**Metabolites detected in feces of C57BL/6J mice on a control Lieber-DeCarli liquid diet (negative-mode LC-MS)**

Male C57BL/6J mice received the Lieber-DeCarli control liquid diet for 15 days, and fresh feces were collected on day 15. This control diet matches the ethanol diet's calories with carbohydrate (maltodextrin) in place of ethanol. Fecal extracts were analysed by untargeted reverse-phase LC-MS in negative ion mode.

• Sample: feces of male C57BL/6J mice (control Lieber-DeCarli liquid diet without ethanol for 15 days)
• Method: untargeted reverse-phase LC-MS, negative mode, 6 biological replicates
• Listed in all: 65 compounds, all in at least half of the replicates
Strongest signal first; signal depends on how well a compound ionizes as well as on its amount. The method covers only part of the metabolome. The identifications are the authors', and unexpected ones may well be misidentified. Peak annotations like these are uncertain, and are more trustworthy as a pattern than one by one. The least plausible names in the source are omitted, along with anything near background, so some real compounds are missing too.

• Deoxycholic acid
• Maltopentaose
• Deoxyinosine
• LPE 15:0
• Maltotetraose
• 12-Ketodeoxycholic acid
• Xanthine
• 2-Hydroxypalmitic acid
• Maltotriose
• LPE 14:0
• Indole-3-carboxaldehyde
• LPE 18:1
• LPE 18:0
• N-Acetylneuraminic acid
• N-Acetylglucosamine
• Taurine
• Phenylalanine
• LPE 17:0
• 2-Hydroxystearic acid
• N-Acetylglutamic acid
• Deoxyuridine
• 3-(3-Hydroxyphenyl)propanoic acid
• Malic acid
• 12,13-DiHOME
• LPE 16:1
• Nicotinic acid
• 2-Hydroxyisocaproic acid
• LPE 18:2
• 3-Hydroxyphenylacetic acid
• Hydroxyphenyllactic acid
• Suberic acid
• Tryptophan
• Adipic acid
• Asn-Ile
• Stercobilin
• Xanthurenic acid
• N-Acetylalanine
• Gly-Ile
• Gly-Leu
• Ile-Val
• Val-Leu
• Inosine
• N-Acetylphenylalanine
• N-Acetyltyrosine
• Indole-3-acetic acid
• N-Acetylvaline
• Ala-Ala
• N-Acetylleucine
• N-Acetylaspartic acid
• Leu-Val
• Ile-Ile
• Leu-Leu
• Histidine
• Leu-Ala
• Gly-Val
• Val-Ile
• Guanosine
• Leu-Phe
• Ile-Leu
• Asp-Ile
• Allantoin
• Ethyl hydrogen sulfate
• Orotic acid
• Xanthosine
• Ala-Ile

The secondary bile acids deoxycholic acid and 12-ketodeoxycholic acid are among the strongest signals; gut bacteria make both from host primary bile acids. Maltopentaose, maltotetraose and maltotriose most likely come from the maltodextrin in the liquid diet. Several lysophosphatidylethanolamines are also prominent, including odd-chain species (LPE 15:0, LPE 17:0).